TG 18:1_18:2_18:2

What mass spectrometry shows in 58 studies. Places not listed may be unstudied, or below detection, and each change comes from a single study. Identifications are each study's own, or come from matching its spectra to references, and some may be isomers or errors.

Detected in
blood plasma (Homo sapiens) — 5 studies
liver (Mus musculus) — 5 studies
heart (Mus musculus) — 5 studies
blood serum (Homo sapiens) — 4 studies
blood plasma (Mus musculus) — 3 studies
root (Arabidopsis thaliana) — 2 studies
shoot (Arabidopsis thaliana) — 2 studies
skin (Anas platyrhynchos) — 1 study
embryo (Anopheles gambiae) — 1 study
coelomic fluid (Azumapecten farreri) — 1 study
liver (Canis lupus familiaris) — 1 study
lung (Canis lupus familiaris) — 1 study
lung (Canis lupus familiaris with Toxocara canis) — 1 study
kidney marrow (Danio rerio) — 1 study
cultured cells (Emiliania huxleyi) — 1 study
cultured cells (Emiliania huxleyi with Emiliania huxleyi virus) — 1 study
peripheral blood mononuclear cells (Homo sapiens) — 1 study
HCT116 cells (Homo sapiens) — 1 study
iPSC-derived brain organoids (Homo sapiens) — 1 study
HEC-1-B cells (Homo sapiens) — 1 study
cortical organoids (Homo sapiens) — 1 study
lung (Homo sapiens) — 1 study
gingiva (Homo sapiens) — 1 study
meningioma (Homo sapiens) — 1 study
HepG2 cells (Homo sapiens) — 1 study
OVCAR-8 cells (Homo sapiens) — 1 study
786-O cells (Homo sapiens) — 1 study
corpus callosum (Homo sapiens) — 1 study
larva (Lysiphlebia japonica) — 1 study
pupa (Lysiphlebia japonica) — 1 study
skin wound (Mus musculus) — 1 study
spleen B cells (Mus musculus) — 1 study
skin (Mus musculus) — 1 study
milk (Mus musculus) — 1 study
colon contents (Mus musculus) — 1 study
colon contents (Mus musculus with Toxoplasma gondii) — 1 study
kidney (Mus musculus) — 1 study
retina (Mus musculus) — 1 study
hippocampus (Mus musculus) — 1 study
backfat (Sus scrofa) — 1 study
abdominal subcutaneous adipose tissue (Sus scrofa) — 1 study
perivascular adipose tissue (Sus scrofa) — 1 study
bone marrow adipose tissue (Sus scrofa) — 1 study
mesenteric adipose tissue (Sus scrofa) — 1 study
epicardial adipose tissue (Sus scrofa) — 1 study
omental adipose tissue (Sus scrofa) — 1 study
subcutaneous adipose tissue (Sus scrofa) — 1 study
intermuscular adipose tissue (Sus scrofa) — 1 study
mammary adipose tissue (Sus scrofa) — 1 study
pericardial adipose tissue (Sus scrofa) — 1 study
perirenal adipose tissue (Sus scrofa) — 1 study
retroperitoneal adipose tissue (Sus scrofa) — 1 study
spleen-associated adipose tissue (Sus scrofa) — 1 study
liver (Sus scrofa) — 1 study
larva (Tenebrio molitor) — 1 study
fruiting body (Tremella fuciformis) — 1 study
berry (Vitis vinifera) — 1 study
leaf (Zea mays) — 1 study

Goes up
backfat of finishing pigs; 30% DDGS diet vs control diet: 1.9× (n=6)
interscapular brown adipose tissue of mice; high-MUFA diet vs low-fat diet, both at room temperature: 2.4× (n=5)
interscapular brown adipose tissue of mice; high-MUFA diet vs low-fat diet, both under cold exposure with calorie restriction: 3.4× (n=5)
human OVCAR-8 ovarian carcinoma cells; MMD knockout vs non-targeting control: 1.6× (n=3)
whole bodies of the parasitoid wasp Lysiphlebia japonica dissected from cotton-melon aphids; pupae vs 3-day-old larvae: 1.9× (n=6)

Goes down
colonic contents of female C57BL/6J mice; acute Toxoplasma gondii ME49 infection (day 10) vs PBS-gavaged uninfected: 7.4× (n=6)
embryos laid by blood-fed Anopheles gambiae females; maternal AgTL2 knockdown vs dsGFP control, embryos at 22-24 h after laying: 2.6× (n=3)
embryos laid by blood-fed Anopheles gambiae females; 36-38 h vs 4-6 h after laying, dsGFP control embryos: 1.6× (n=3)
human HCT116 colorectal cancer cells; ECI2 overexpression vs negative control vector: 1.9× (n=3)
donor T follicular helper cells sorted from spleens of mouse recipients 8 days after LCMV infection; Acaca deficiency vs control, day 8 after LCMV infection: 1.9× (n=4)